# Left-sided colon tumour versus normal colon tissue in men: polar metabolites (HILIC positive mode)

Left-sided colon tumours (stage I–III) from men aged 55 or older were compared with normal colon tissue taken at the resection margin in men. Polar metabolites were profiled by hydrophilic interaction chromatography and mass spectrometry in positive ion mode. Asymmetric dimethylarginine (ADMA) is a by-product of protein arginine methylation, freed when methylated proteins are degraded, and inhibits nitric oxide synthase.

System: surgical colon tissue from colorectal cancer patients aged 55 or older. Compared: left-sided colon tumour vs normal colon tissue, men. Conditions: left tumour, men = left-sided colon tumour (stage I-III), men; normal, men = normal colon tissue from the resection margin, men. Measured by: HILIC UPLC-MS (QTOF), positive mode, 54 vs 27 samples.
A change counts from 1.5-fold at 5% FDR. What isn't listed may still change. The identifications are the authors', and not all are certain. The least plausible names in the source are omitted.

Of 5 compounds compared, 1 was higher and none lower in “left tumour, men” than in “normal, men”.

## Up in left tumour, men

| Name | Factor | Same direction in |
| --- | --- | --- |
| ADMA | 2.7× | 46/54 |

ADMA is higher in the tumours, in keeping with a similar increase in tumours from both sides of the colon and both sexes. Normal tissue comes from fewer patients than the tumours, so the groups are not fully paired.